## MLCL 52:4

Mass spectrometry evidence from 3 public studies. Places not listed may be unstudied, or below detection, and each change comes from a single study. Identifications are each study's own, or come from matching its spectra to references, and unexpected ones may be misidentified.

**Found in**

- skin fibroblasts (Homo sapiens)	1 study
- gastrocnemius muscle (Mus musculus)	1 study
- brown adipose tissue (Mus musculus)	1 study
- RAW264.7 cells (Mus musculus)	1 study